Fecal metabolites of non-diabetic db/m control mice measured by GC-MS

Feces were collected from male db/m mice, which carry one mutant copy of the leptin receptor gene and stay lean. They served as non-diabetic controls for db/db mice, which lack functional leptin receptors and develop obesity, type 2 diabetes and fatty liver. The samples were taken at the end of a 12-week study on standard chow. The extracts were chemically derivatized and analysed by gas chromatography-mass spectrometry, which mainly detects small polar metabolites such as amino acids, sugars, organic acids and fatty acids.

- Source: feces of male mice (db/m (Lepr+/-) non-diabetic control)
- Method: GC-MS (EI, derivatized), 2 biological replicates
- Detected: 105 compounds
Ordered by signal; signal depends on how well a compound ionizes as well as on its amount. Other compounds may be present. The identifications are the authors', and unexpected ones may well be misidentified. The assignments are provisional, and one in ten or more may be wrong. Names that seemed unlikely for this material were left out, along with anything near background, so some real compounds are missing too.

Alanine; Lactic acid; Glutamic acid; Glycerol; Valine; Palmitic acid; Xylose; Phosphate; Mannose; Aspartic acid; Isoleucine; Ethanolamine; Proline; Tyrosine; MG 18:1; Serine; Stearic acid; Galactose; Uracil; MG 18:2; Threonine; Lysine; myo-Inositol; 3-(3-Hydroxyphenyl)propanoic acid; Methionine; 3-Methyl-2-oxovaleric acid; Phenylalanine; Ornithine; 2-Aminobutyric acid; Glyceric acid.
MG 16:0; Xanthine; Hydrocinnamic acid; Pentadecanoic acid; Glycolic acid; Thymine; Deoxycholic acid; Adenine; GABA; Myristic acid; alpha-Tocopherol; Glycerophosphoric acid; Leucine; FA 20:2; Pantothenic acid; Arabitol; Hypoxanthine; Uridine; Heptadecanoic acid; Creatine; Behenic acid; Enterolactone; Arachidic acid; Cytosine; Coprostanol; beta-Sitosterol; Taurine; Malic acid; Inosine; Glucose.
FA 20:1; beta-Alanine; Phenylacetic acid; Erythronic acid; 3-Aminoisobutyric acid; Phenyllactic acid; Azelaic acid; Dihydrocaffeic acid; Glucose 6-phosphate; Fructose; Hydroxyglutaric acid; Docosahexaenoic acid; Glycine; Cysteine; Adenosine; 2-Hydroxybutyric acid; Glutaric acid; Ursodeoxycholic acid; Nicotinic acid; 4-Hydroxycinnamic acid; Glycerol 2-phosphate; Succinic acid; Daidzein; Indole-3-acetic acid; 4-Pyridoxic acid; Pyruvic acid; Oxalic acid; Arachidonic acid; 4-Hydroxybenzoic acid; N-Acetylglucosamine.
3,4-Dihydroxyphenylacetic acid; Fructose 6-phosphate; Maltose; Cholestanol; Guanosine; 3-Hydroxybutyric acid; 2-Oxoglutaric acid; 5-Hydroxyindoleacetic acid; Benzoic acid; 2-Aminoadipic acid; Uric acid; Erythritol; Gluconic acid; gamma-Tocopherol; Arginine.

Free amino acids such as alanine, glutamic acid and valine rank highest, together with lactic acid and glycerol. Several compounds reflect gut microbial activity or the plant-based chow: the secondary bile acid deoxycholic acid, coprostanol (formed when gut bacteria reduce cholesterol), the lignan-derived enterolactone, and the plant sterol beta-sitosterol. Signal strength in derivatized GC-MS also depends on how readily each compound derivatizes and ionizes, so ranks between chemically different compounds are only approximate.